== 4-Hydroxybenzyl alcohol ==

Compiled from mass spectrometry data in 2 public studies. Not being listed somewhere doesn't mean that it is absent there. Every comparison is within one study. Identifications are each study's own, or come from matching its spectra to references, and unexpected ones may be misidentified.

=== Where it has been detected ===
• tuber (Gastrodia elata with Heyndrickxia coagulans) | 1 study
• grain (Oryza sativa) | 1 study

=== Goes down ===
• mature unmilled grains of Asian rice (Oryza sativa) varieties | black rice varieties vs brown rice varieties | 4.8-fold (n=4)
• mature unmilled grains of Asian rice (Oryza sativa) varieties | red rice varieties vs brown rice varieties | 4.5-fold (n=4)